PE 18:1_20:1

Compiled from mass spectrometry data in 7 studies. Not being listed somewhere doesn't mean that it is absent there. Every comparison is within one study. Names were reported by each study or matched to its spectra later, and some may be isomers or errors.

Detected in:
• seed (Camellia weiningensis): 1 study
• larva (Heligmosomoides polygyrus): 1 study
• corpus callosum (Homo sapiens): 1 study
• heart (Mus musculus): 1 study
• liver (Mus musculus): 1 study
• skin (Mus musculus): 1 study

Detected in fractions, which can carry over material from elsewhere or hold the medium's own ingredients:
• brain, synaptic junctions (Mus musculus): 1 study